Title: Metabolites of Oldenlandia corymbosa roots (negative-mode targeted LC-MS/MS)

Roots of Oldenlandia corymbosa, a Rubiaceae herb close to the medicinal Oldenlandia diffusa, were cut at the stem–root junction from plants harvested during flowering. Samples pooled roots from several plants and were freeze-dried, extracted in 70% methanol and profiled by widely targeted MRM LC-MS/MS in negative ion mode.

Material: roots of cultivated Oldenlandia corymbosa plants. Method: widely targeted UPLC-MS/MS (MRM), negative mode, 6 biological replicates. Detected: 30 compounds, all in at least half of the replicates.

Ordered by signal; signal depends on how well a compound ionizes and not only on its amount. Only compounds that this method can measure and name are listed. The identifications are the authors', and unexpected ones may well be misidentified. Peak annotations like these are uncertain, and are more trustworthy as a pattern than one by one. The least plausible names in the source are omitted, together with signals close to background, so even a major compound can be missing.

Asperulosidic acid; Deacetylasperuloside; 4-Hydroxybenzoic acid; Deacetylasperulosidic acid methyl ester; 1-(4-Hydroxybenzoyl)glucose; Rubiadin; Alizarin (tentative); Ursolic acid (tentative); Lucidin; 2-Hydroxy-3-hydroxymethylanthraquinone; 2-Hydroxy-3-methylanthraquinone; Protocatechuic acid (tentative); 1-O-p-Coumaroyl-beta-D-glucose: seen in 4 of 6; Deacetylasperulosidic acid; 4-Hydroxybenzoic acid glucoside; Caffeic acid; 6-O-p-Coumaroylscandoside methyl ester; 4-Hydroxybenzaldehyde; Phenylacetic acid; Rutin; 1-O-Vanilloylglucose; Vanillic acid; Syringic acid; Phosphoethanolamine; Kaempferol 3-sophoroside; Asperulosidic acid methyl ester; Sinapic acid; Quinolinic acid; Hedyotisol A (tentative); Hedyotisol B (tentative).

Besides the iridoid glycosides asperulosidic acid and deacetylasperuloside, the roots show a set of anthraquinones: rubiadin, tentatively alizarin, lucidin and hydroxylated methylanthraquinones. Anthraquinones are typical root products of the Rubiaceae, the family that includes madder. Ion response varies by compound, so ranks describe signal, not concentration.